Metabolites in thalli of the liverwort Riccia canaliculata from biological soil crust

Riccia canaliculata is a thalloid liverwort of the family Ricciaceae that colonises damp, exposed soil such as drying pond margins. Field thalli from southern Sweden were cleaned, frozen and extracted in aqueous methanol for untargeted LC-MS in negative ion mode; compound names come from automated spectral matching.

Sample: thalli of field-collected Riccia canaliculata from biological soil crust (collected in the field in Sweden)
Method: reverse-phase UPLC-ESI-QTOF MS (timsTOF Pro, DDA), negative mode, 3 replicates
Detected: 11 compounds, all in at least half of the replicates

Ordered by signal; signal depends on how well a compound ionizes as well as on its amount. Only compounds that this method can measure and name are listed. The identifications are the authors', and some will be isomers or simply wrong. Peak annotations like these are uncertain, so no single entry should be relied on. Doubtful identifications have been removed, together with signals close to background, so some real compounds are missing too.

Apigenin 7-glucuronide
Luteolin 7-glucuronide
Malic acid
Ornithine
LPE 20:5
Asparagine	seen in 2 of 3
LPE 20:4
Glutamine
Fructose
FA 18:1
Riboflavin

Apigenin and luteolin 7-glucuronides account for the top of the list, reflecting the flavone glucuronides typical of marchantialean liverworts. Ornithine is notably high among the amino acids.